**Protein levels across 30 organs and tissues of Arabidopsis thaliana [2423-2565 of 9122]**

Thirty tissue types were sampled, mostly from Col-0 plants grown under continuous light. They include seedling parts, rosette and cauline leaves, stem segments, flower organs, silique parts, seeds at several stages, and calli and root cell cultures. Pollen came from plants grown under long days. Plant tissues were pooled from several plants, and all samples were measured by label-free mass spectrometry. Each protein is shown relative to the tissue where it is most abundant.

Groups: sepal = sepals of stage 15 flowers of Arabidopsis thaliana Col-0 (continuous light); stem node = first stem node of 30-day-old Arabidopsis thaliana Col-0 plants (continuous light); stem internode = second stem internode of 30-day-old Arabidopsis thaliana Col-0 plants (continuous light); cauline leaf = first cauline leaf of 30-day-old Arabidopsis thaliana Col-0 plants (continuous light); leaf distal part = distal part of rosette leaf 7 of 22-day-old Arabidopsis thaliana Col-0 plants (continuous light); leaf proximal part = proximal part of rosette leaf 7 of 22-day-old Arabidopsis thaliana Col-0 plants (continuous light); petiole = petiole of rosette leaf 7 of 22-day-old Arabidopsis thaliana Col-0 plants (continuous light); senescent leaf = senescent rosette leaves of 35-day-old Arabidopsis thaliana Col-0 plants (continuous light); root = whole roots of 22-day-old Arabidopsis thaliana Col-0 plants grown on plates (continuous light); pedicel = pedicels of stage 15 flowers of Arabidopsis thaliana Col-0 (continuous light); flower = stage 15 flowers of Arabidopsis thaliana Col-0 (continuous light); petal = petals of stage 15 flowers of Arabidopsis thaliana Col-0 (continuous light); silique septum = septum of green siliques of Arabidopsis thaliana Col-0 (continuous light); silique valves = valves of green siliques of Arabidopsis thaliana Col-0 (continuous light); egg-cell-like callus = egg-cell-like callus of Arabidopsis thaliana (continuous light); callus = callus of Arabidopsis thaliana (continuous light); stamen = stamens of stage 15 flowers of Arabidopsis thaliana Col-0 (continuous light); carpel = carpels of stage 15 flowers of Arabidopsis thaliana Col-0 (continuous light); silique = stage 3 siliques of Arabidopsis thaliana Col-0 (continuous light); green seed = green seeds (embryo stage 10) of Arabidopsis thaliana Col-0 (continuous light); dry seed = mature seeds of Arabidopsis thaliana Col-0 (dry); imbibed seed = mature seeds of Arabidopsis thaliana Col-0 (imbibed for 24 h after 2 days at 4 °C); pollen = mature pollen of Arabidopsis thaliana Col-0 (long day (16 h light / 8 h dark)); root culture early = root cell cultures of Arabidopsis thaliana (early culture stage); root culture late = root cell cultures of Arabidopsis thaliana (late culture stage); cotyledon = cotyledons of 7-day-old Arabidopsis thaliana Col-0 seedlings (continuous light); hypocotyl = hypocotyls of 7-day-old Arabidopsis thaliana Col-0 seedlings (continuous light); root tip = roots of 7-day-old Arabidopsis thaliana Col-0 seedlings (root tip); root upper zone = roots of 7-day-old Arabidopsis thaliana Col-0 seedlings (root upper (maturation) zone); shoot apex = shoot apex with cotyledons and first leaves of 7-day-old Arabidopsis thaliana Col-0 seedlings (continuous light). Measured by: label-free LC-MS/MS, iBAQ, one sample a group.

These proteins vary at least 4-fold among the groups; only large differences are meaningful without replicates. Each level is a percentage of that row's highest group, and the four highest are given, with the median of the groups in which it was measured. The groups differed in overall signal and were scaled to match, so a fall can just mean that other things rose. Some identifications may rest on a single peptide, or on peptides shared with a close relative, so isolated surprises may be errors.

| symbol | description | levels |
| --- | --- | --- |
| At1g04680 | Probable pectate lyase 1 | petal (100), stem node (69), stem internode (67), pedicel (57), median of 30 (14) |
| At5g61240 | Cf-5 disease resistance protein-like | pollen (100), stamen (32), petal (25), silique (20), median of 30 (11) |
| rpl20 | Large ribosomal subunit protein bL20c | pedicel (100), shoot apex (95), leaf distal part (77), cotyledon (68), median of 30 (13) |
| GEM | GLABRA2 expression modulator | pollen (100), stamen (21), root tip (19), root upper zone (17), median of 30 (9) |
| SCPL46 | Serine carboxypeptidase-like 46 | cauline leaf (100), egg-cell-like callus (83), leaf proximal part (64), senescent leaf (57), median of 30 (7) |
| CRRSP38 | Cysteine-rich repeat secretory protein 38 | cauline leaf (100), senescent leaf (72), leaf proximal part (61), leaf distal part (50), median of 29 (5) |
| HIR4 | Hypersensitive-induced response protein 4 | pollen (100), imbibed seed (81), silique septum (70), dry seed (69), median of 30 (23) |
| MSRB5 | Peptide methionine sulfoxide reductase B5 | silique septum (100), hypocotyl (80), root upper zone (53), root tip (38), median of 27 (7) |
| AT1G74910 |  | leaf proximal part (100), leaf distal part (90), stem internode (73), cotyledon (73), median of 30 (39) |
| RPL18AC | Large ribosomal subunit protein eL20x | pollen (100), root tip (54), shoot apex (36), silique (34), median of 30 (13) |
| ATP1 | Probable pterin-4-alpha-carbinolamine dehydratase, chloroplastic | cotyledon (100), shoot apex (100), leaf distal part (60), petiole (37), median of 29 (4) |
| AIP1-2 | Actin-interacting protein 1-2 | petiole (100), leaf distal part (92), cotyledon (85), leaf proximal part (84), median of 30 (38) |
| At3g06610 | DNA-binding enhancer protein-like protein | dry seed (100), green seed (69), imbibed seed (31), root culture early (6), median of 22 (2) |
| At5g43830 | DUF3700 domain-containing protein | stem internode (100), stem node (84), petiole (82), leaf distal part (82), median of 30 (38) |
| ISS1 | Aromatic aminotransferase ISS1 | silique septum (100), silique valves (72), cauline leaf (56), leaf proximal part (54), median of 30 (37) |
| At1g19940 | Endoglucanase 2 | pollen (100), stem internode (26), green seed (21), stem node (17), median of 28 (1) |
| GAUT1 | Polygalacturonate 4-alpha-galacturonosyltransferase | pollen (100), stamen (28), petiole (14), petal (13), median of 30 (9) |
| At2g25940 | Vacuolar-processing enzyme alpha-isozyme | green seed (100), dry seed (93), imbibed seed (61), sepal (3), median of 30 (<1) |
| At4g26390 | Probable pyruvate kinase, cytosolic isozyme | pollen (100), stamen (21), flower (4), petal (3), median of 28 (<1) |
| HSBP | Heat shock factor-binding protein | pollen (100), pedicel (77), carpel (65), dry seed (60), median of 30 (20) |
| OVA6 | Proline--tRNA ligase, chloroplastic/mitochondrial | cotyledon (100), leaf proximal part (78), cauline leaf (75), shoot apex (60), median of 30 (18) |
| CHI3 | Probable chalcone--flavanone isomerase 3 | petal (100), root upper zone (93), silique (88), root tip (83), median of 30 (24) |
| At5g64690 | Uncharacterized protein | pollen (100), stamen (16), flower (4), petal (3), median of 22 (<1) |
| At5g63180 | Probable pectate lyase 22 | hypocotyl (100), petiole (65), senescent leaf (56), cauline leaf (45), median of 30 (9) |
| Y14 | RNA-binding protein Y14 | root culture late (100), root culture early (92), egg-cell-like callus (87), callus (84), median of 30 (45) |
| At1g01800 | NAD(P)-binding Rossmann-fold superfamily protein | dry seed (100), callus (83), cauline leaf (83), leaf proximal part (76), median of 30 (40) |
| At2g35010 | Thioredoxin O1, mitochondrial | pollen (100), senescent leaf (96), root culture late (96), silique septum (81), median of 30 (45) |
| DIR16 | Dirigent protein 16 | root tip (100), hypocotyl (61), root upper zone (50), root (45), median of 17 (<1) |
| P5CSA | Delta-1-pyrroline-5-carboxylate synthase A | pollen (100), sepal (55), pedicel (49), stamen (29), median of 30 (8) |
| PLT2 | Putative polyol transporter 2 | pollen (100), stamen (11), flower (2), petal (1), median of 21 (<1) |
| FAH2 | Dihydroceramide fatty acyl 2-hydroxylase FAH2 | cotyledon (100), leaf proximal part (21), pedicel (13), silique (9), median of 24 (<1) |
| HMGS | Hydroxymethylglutaryl-CoA synthase | root tip (100), green seed (89), imbibed seed (87), dry seed (82), median of 30 (33) |
| ALY2 | THO complex subunit 4B | dry seed (100), egg-cell-like callus (74), root culture early (63), imbibed seed (61), median of 30 (39) |
| TIF4A-2 | Eukaryotic initiation factor 4A-2 | pollen (100), cotyledon (70), stamen (58), shoot apex (57), median of 30 (34) |
| At5g02940 | Putative ion channel POLLUX-like 1 | sepal (100), cauline leaf (73), leaf proximal part (53), leaf distal part (44), median of 30 (5) |
| THIC | Phosphomethylpyrimidine synthase, chloroplastic | cotyledon (100), leaf distal part (85), petiole (61), shoot apex (61), median of 30 (5) |
| At3g59845 | Zinc-binding dehydrogenase family protein | silique septum (100), stem internode (79), stem node (44), silique valves (41), median of 30 (<1) |
| At5g44390 | Berberine bridge enzyme-like 25 | pollen (100), stamen (31), senescent leaf (18), petal (8), median of 29 (3) |
| At2g03505 | At2g03505 | green seed (100), silique valves (33), silique septum (33), imbibed seed (28), median of 25 (5) |
| At4g14930 | (thale cress) hypothetical protein | pollen (100), stamen (60), silique septum (50), green seed (43), median of 30 (15) |
| SEC24A | Protein transport protein SEC24 A | pollen (100), silique valves (51), stamen (50), silique septum (50), median of 30 (33) |
| AT4G30996 |  | pollen (100), leaf distal part (25), stamen (17), petiole (17), median of 30 (8) |
| GSTZ1 | Glutathione S-transferase Z1 | root culture late (100), dry seed (57), silique septum (34), silique valves (29), median of 30 (9) |
| PAB | Protein IN CHLOROPLAST ATPASE BIOGENESIS, chloroplastic | cotyledon (100), leaf proximal part (92), shoot apex (51), cauline leaf (50), median of 30 (16) |
| At1g17220 | Translation initiation factor IF-2, chloroplastic | cotyledon (100), leaf proximal part (89), shoot apex (67), leaf distal part (67), median of 30 (6) |
| GATA | Glutamyl-tRNA(Gln) amidotransferase subunit A, chloroplastic/mitochondrial | cotyledon (100), leaf distal part (78), shoot apex (70), cauline leaf (67), median of 30 (13) |
| At5g19240 | Uncharacterized GPI-anchored protein At5g19240 | cauline leaf (100), leaf proximal part (97), leaf distal part (86), senescent leaf (67), median of 23 (13) |
| RPL26B | Large ribosomal subunit protein uL24y | pollen (100), pedicel (39), root culture early (35), silique septum (25), median of 30 (10) |
| At5g64030 | Probable methyltransferase PMT26 | pollen (100), stamen (29), stem internode (28), stem node (25), median of 30 (10) |
| GLYR2 | Glyoxylate/succinic semialdehyde reductase 2, chloroplastic | cotyledon (100), cauline leaf (98), shoot apex (76), silique valves (60), median of 30 (17) |
| At1g53760 | (thale cress) hypothetical protein | pollen (100), root culture late (43), root culture early (37), egg-cell-like callus (31), median of 30 (11) |
| CSY3 | Citrate synthase 3, peroxisomal | dry seed (100), imbibed seed (100), green seed (55), silique valves (47), median of 30 (13) |
| At5g08180 | H/ACA ribonucleoprotein complex subunit 2-like protein | root culture early (100), callus (94), root culture late (88), egg-cell-like callus (86), median of 30 (23) |
| RPL28 | Large ribosomal subunit protein bL28c | cotyledon (100), shoot apex (99), leaf proximal part (68), leaf distal part (66), median of 30 (6) |
| HSP17.6C | 17.6 kDa class I heat shock protein 3 | dry seed (100), imbibed seed (60), root (<1), root culture late (<1) |
| SCRL27 | Defensin-like protein 229 | pollen (100), stamen (21), flower (7), petal (3), median of 11 (<1) |
| ENODL1 | Early nodulin-like protein 1 | root culture late (100), silique valves (68), root culture early (60), silique septum (29), median of 29 (3) |
| DHQS | 3-dehydroquinate synthase, chloroplastic | root culture late (100), cotyledon (82), senescent leaf (72), leaf proximal part (64), median of 30 (37) |
| At2g05830 | Methylthioribose-1-phosphate isomerase | silique septum (100), senescent leaf (79), leaf proximal part (78), cotyledon (76), median of 30 (42) |
| DJ1B | Protein DJ-1 homolog B | senescent leaf (100), cauline leaf (95), silique septum (82), imbibed seed (78), median of 30 (59) |
| HON4 |  | imbibed seed (100), dry seed (65), root culture late (55), egg-cell-like callus (51), median of 30 (24) |
| SPS3 | Probable sucrose-phosphate synthase 3 | pollen (100), stamen (15), imbibed seed (12), dry seed (9), median of 30 (<1) |
| TSBtype2 |  | imbibed seed (100), dry seed (81), root culture late (77), callus (62), median of 30 (17) |
| CYP98A3 | Cytochrome P450 98A3 | stem internode (100), stem node (95), silique septum (62), root (56), median of 30 (18) |
| TUBB9 | Tubulin beta-9 chain | pollen (100), stem internode (91), stem node (71), root culture late (50), median of 30 (36) |
| P5CSB | Delta-1-pyrroline-5-carboxylate synthase B | pollen (100), sepal (66), pedicel (54), stamen (53), median of 30 (36) |
| At1g16350 | Inosine-5'-monophosphate dehydrogenase 2 | imbibed seed (100), dry seed (95), egg-cell-like callus (58), cotyledon (57), median of 30 (33) |
| PSRP5 | Large ribosomal subunit protein cL37 | pedicel (100), shoot apex (46), silique valves (44), stem internode (44), median of 28 (19) |
| CSLG3 | Cellulose synthase-like protein G3 | silique valves (100), silique septum (40), sepal (34), senescent leaf (20), median of 30 (3) |
| ZDS1 | Zeta-carotene desaturase, chloroplastic/chromoplastic | cotyledon (100), leaf proximal part (85), cauline leaf (72), shoot apex (69), median of 30 (16) |
| At1g27350 | At1g27330 | pollen (100), green seed (97), imbibed seed (55), dry seed (46), median of 29 (12) |
| At1g30630 | Coatomer subunit epsilon-1 | pollen (100), egg-cell-like callus (67), sepal (65), stamen (65), median of 30 (39) |
| KLCR1 | Protein KINESIN LIGHT CHAIN-RELATED 1 | stem internode (100), stem node (77), egg-cell-like callus (37), pedicel (34), median of 30 (18) |
| At1g14010 | Transmembrane emp24 domain-containing protein p24delta7 | pollen (100), imbibed seed (87), green seed (53), dry seed (51), median of 30 (9) |
| STP13 | Sugar transport protein 13 | pollen (100), silique valves (32), senescent leaf (26), callus (25), median of 30 (2) |
| DHS1 | Phospho-2-dehydro-3-deoxyheptonate aldolase 1, chloroplastic | stem internode (100), root culture early (86), leaf proximal part (86), root culture late (85), median of 30 (45) |
| UBC30 | Ubiquitin-conjugating enzyme E2 30 | pollen (100), imbibed seed (67), root culture early (60), silique valves (54), median of 30 (31) |
| At4g34480 | Glucan endo-1,3-beta-glucosidase 7 | dry seed (100), imbibed seed (100), green seed (50), silique valves (44), median of 30 (11) |
| AT5G65760 |  | silique valves (100), senescent leaf (86), silique septum (48), sepal (47), median of 30 (23) |
| GSTT1 | Glutathione S-transferase T1 | dry seed (100), pollen (57), imbibed seed (57), stamen (31), median of 30 (15) |
| At3g03440 | ARM repeat superfamily protein | silique septum (100), sepal (21), senescent leaf (<1), stamen (<1), median of 14 (<1) |
| PCS1 | Glutathione gamma-glutamylcysteinyltransferase 1 | leaf proximal part (100), leaf distal part (80), cauline leaf (74), petiole (60), median of 30 (24) |
| At3g28270 | UPF0496 protein At3g28270 | sepal (100), silique valves (86), pedicel (51), silique septum (36), median of 29 (3) |
| ALDH10A9 | Aminoaldehyde dehydrogenase ALDH10A9, peroxisomal | silique valves (100), silique septum (96), pollen (90), root upper zone (81), median of 30 (42) |
| At4g02860 | Uncharacterized protein At4g02860 | root culture late (100), root culture early (58), callus (26), hypocotyl (25), median of 30 (8) |
| NRP1 | NAP1-related protein 1 | egg-cell-like callus (100), callus (96), carpel (91), root culture late (86), median of 30 (48) |
| At2g36290 | Alpha/beta-Hydrolases superfamily protein | pollen (100), root upper zone (63), root (47), root tip (31), median of 30 (8) |
| PDIL5-2 | Protein disulfide-isomerase 5-2 | pollen (100), root culture late (80), root culture early (76), green seed (51), median of 30 (35) |
| DBP | Remorin | silique valves (100), stem internode (71), sepal (66), pedicel (56), median of 30 (31) |
| At3g04180 | Germin-like protein subfamily 1 member 4 | green seed (100), imbibed seed (67), dry seed (11), silique septum (2), median of 17 (<1) |
| HEXO1 | Beta-hexosaminidase 1 | senescent leaf (100), dry seed (99), imbibed seed (91), silique valves (72), median of 30 (28) |
| LPR2 | Multicopper oxidase LPR2 | senescent leaf (100), silique septum (62), cauline leaf (50), silique valves (50), median of 30 (11) |
| OST1A | Dolichyl-diphosphooligosaccharide--protein glycosyltransferase subunit 1A | pollen (100), green seed (68), imbibed seed (51), stamen (50), median of 30 (36) |
| NAS4 | Probable nicotianamine synthase 4 | hypocotyl (100), cotyledon (21), shoot apex (19), petiole (17), median of 29 (<1) |
| At4g03200 | Uncharacterized protein At4g03200 | imbibed seed (100), dry seed (84), senescent leaf (20), cauline leaf (16), median of 30 (7) |
| PES2 | Phytyl ester synthase 2, chloroplastic | senescent leaf (100), stamen (34), silique valves (17), sepal (10), median of 29 (2) |
| OEP24B | Outer envelope pore protein 24B, chloroplastic | cauline leaf (100), leaf proximal part (97), imbibed seed (92), cotyledon (86), median of 30 (54) |
| At3g08943 | ARM repeat superfamily protein | egg-cell-like callus (100), root culture late (45), root culture early (41), root tip (33), median of 30 (18) |
| AGAL2 | Alpha-galactosidase 2 | sepal (100), senescent leaf (72), silique septum (61), silique valves (54), median of 30 (10) |
| At4g24380 | Dihydrofolate reductase | stamen (100), pollen (21), flower (16), petal (4), median of 27 (<1) |
| COX6A | Cytochrome c oxidase subunit 6a, mitochondrial | pollen (100), stamen (36), silique septum (27), silique valves (23), median of 30 (10) |
| SGT1B | Protein SGT1 homolog B | egg-cell-like callus (100), leaf distal part (79), petiole (78), cotyledon (63), median of 30 (38) |
| At4g02340 | soluble epoxide hydrolase | imbibed seed (100), green seed (73), dry seed (68), senescent leaf (50), median of 30 (25) |
| AT4G38350 |  | dry seed (100), imbibed seed (100), green seed (66), silique septum (42), median of 30 (19) |
| RH3 | DEAD-box ATP-dependent RNA helicase 3, chloroplastic | shoot apex (100), leaf distal part (80), cotyledon (79), leaf proximal part (68), median of 30 (10) |
| PUR7 | Phosphoribosylaminoimidazole-succinocarboxamide synthase, chloroplastic | root culture late (100), root culture early (75), egg-cell-like callus (41), callus (40), median of 30 (19) |
| TWN2 | Valine--tRNA ligase, mitochondrial 1 | pollen (100), egg-cell-like callus (62), root culture early (61), root tip (48), median of 30 (34) |
| At3g01130 | ATP synthase E chain | senescent leaf (100), silique septum (92), callus (58), silique valves (53), median of 30 (22) |
| At1g65270 | ER membrane protein complex subunit 10 | pollen (100), root tip (77), green seed (74), root upper zone (57), median of 30 (40) |
| At2g47380 | Probable cytochrome c oxidase subunit 5C-1 | pollen (100), silique valves (29), stamen (24), dry seed (17), median of 30 (11) |
| AT3G42850 |  | pollen (100), stamen (35), green seed (9), petal (7), median of 30 (2) |
| TIF3D1 | Eukaryotic translation initiation factor 3 subunit D | leaf distal part (100), pollen (39), root culture early (38), root upper zone (29), median of 30 (15) |
| RANBP1B | Ran-binding protein 1 homolog b | stem node (100), stem internode (89), pollen (76), pedicel (57), median of 30 (27) |
| SDR1 | (+)-neomenthol dehydrogenase | dry seed (100), imbibed seed (100), cotyledon (72), leaf proximal part (69), median of 30 (26) |
| At5g14120 | (thale cress) hypothetical protein | silique valves (100), petiole (63), leaf distal part (58), cauline leaf (47), median of 30 (6) |
| SEC23F | Protein transport protein SEC23 F | pollen (100), green seed (63), stamen (60), imbibed seed (59), median of 30 (41) |
| CSY1 | Citrate synthase 1, peroxisomal | green seed (100), dry seed (58), imbibed seed (49), senescent leaf (18), median of 30 (3) |
| ALDH3H1 | Aldehyde dehydrogenase family 3 member H1 | stem internode (100), stem node (80), root (74), pollen (72), median of 30 (37) |
| FAX2 | Protein FATTY ACID EXPORT 2, chloroplastic | dry seed (100), cotyledon (87), stem internode (69), callus (61), median of 30 (29) |
| RPS31 | Small ribosomal subunit protein bTHXc | pedicel (100), leaf proximal part (58), shoot apex (56), hypocotyl (44), median of 29 (14) |
| At4g11175 | Translation initiation factor IF-1, chloroplastic | cotyledon (100), shoot apex (83), cauline leaf (71), leaf distal part (57), median of 30 (8) |
| RPN5A | 26S proteasome non-ATPase regulatory subunit 12 homolog A | egg-cell-like callus (100), dry seed (80), pollen (63), root culture late (60), median of 30 (36) |
| At4g13150 | Transmembrane protein | leaf proximal part (100), cauline leaf (6), cotyledon (6), leaf distal part (5), median of 20 (<1) |
| RALFL4 | Protein RALF-like 4 | pollen (100), stamen (5), silique (1), petal (1), median of 12 (<1) |
| PME23 | Probable pectinesterase/pectinesterase inhibitor 23 | pollen (100), stamen (14), imbibed seed (4), flower (3), median of 29 (<1) |
| PDS | 15-cis-phytoene desaturase, chloroplastic/chromoplastic | cotyledon (100), cauline leaf (73), leaf proximal part (68), silique septum (57), median of 30 (13) |
| At2g04170 | TRAF-like family protein | callus (100), root culture late (44), root culture early (33), root tip (17), median of 30 (<1) |
| PFP-ALPHA1 | Pyrophosphate--fructose 6-phosphate 1-phosphotransferase subunit alpha 1 | root tip (100), root upper zone (97), root (82), cotyledon (63), median of 30 (34) |
| At4g26480 | KH domain-containing protein At4g26480 | dry seed (100), cotyledon (10), imbibed seed (10), leaf distal part (6), median of 30 (2) |
| At5g61820 | Stress up-regulated Nod 19 protein | silique valves (100), silique septum (47), sepal (36), senescent leaf (25), median of 30 (6) |
| At3g23620 | Ribosome production factor 2 homolog | root culture early (100), root culture late (51), root upper zone (31), root tip (28), median of 30 (6) |
| At3g14560 | AT3g14560/MIE1_6 | cotyledon (100), hypocotyl (39), carpel (24), flower (21), median of 10 (13) |
| ASN1 | Asparagine synthetase [glutamine-hydrolyzing] 1 | imbibed seed (100), dry seed (76), stamen (67), petal (15), median of 29 (<1) |
| At2g20870 | Putative cell wall protein | petal (100), stamen (71), sepal (23), flower (22), median of 9 (4) |
| MPC4 | Mitochondrial pyruvate carrier 4 | senescent leaf (100), root culture late (97), callus (92), pollen (84), median of 30 (44) |
| At4g13860 | RNA-binding (RRM/RBD/RNP motifs) family protein | root (100), root upper zone (64), senescent leaf (30), root tip (30), median of 25 (2) |
| RH53 | DEAD-box ATP-dependent RNA helicase 53, mitochondrial | egg-cell-like callus (100), root culture early (73), callus (36), root culture late (28), median of 30 (10) |
| At2g36145 | Expressed protein | cotyledon (100), leaf distal part (37), leaf proximal part (31), cauline leaf (30), median of 26 (8) |
| At2g23540 | GDSL esterase/lipase At2g23540 | green seed (100), dry seed (67), root upper zone (41), imbibed seed (36), median of 30 (<1) |
| TIC22 | Protein TIC 22, chloroplastic | shoot apex (100), leaf proximal part (98), leaf distal part (85), petiole (54), median of 30 (19) |
| NIFU1 | NifU-like protein 1, chloroplastic | cotyledon (100), cauline leaf (55), leaf distal part (55), shoot apex (55), median of 30 (12) |
| EGC2 | EG45-like domain containing protein 2 | callus (100), cauline leaf (57), senescent leaf (46), leaf proximal part (44), median of 21 (4) |
| DAAT | D-amino-acid transaminase, chloroplastic | leaf proximal part (100), senescent leaf (95), cauline leaf (66), silique septum (56), median of 30 (26) |